Blood metabolites in hairless mice 4 h after resveratrol applied to dorsal skin

Resveratrol is a plant polyphenol that is conjugated into sulfates and glucuronides in the body, and gut bacteria reduce it to dihydroresveratrol. Here 1 mg resveratrol dissolved in ethanol was applied to the dorsal skin of hairless mice to test absorption through skin. Whole blood was taken 4 h later and compared with blood from control mice that received no resveratrol.

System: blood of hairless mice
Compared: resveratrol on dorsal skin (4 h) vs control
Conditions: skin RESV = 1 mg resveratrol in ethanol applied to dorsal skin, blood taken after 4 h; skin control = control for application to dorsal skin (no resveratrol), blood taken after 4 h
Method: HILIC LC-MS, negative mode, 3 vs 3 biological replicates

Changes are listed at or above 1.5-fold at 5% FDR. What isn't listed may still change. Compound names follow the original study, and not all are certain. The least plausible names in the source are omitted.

Of 98 compounds tested, 4 were higher and none lower in “skin RESV” than in “skin control”.

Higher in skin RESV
molecule,fold
Dihydroresveratrol glucuronide,670×
Dihydroresveratrol sulfate,200×
Resveratrol sulfate,110×
Resveratrol,77×

The compounds that rose are resveratrol or its derivatives: resveratrol, resveratrol sulfate, and the sulfate and glucuronide of dihydroresveratrol. The dihydro forms are products of gut bacteria, which implies that some of the topically applied compound reached the intestine. Resveratrol co-elutes with its sulfate, which can lose the sulfate group in the ion source, so part of the resveratrol signal may come from the conjugate.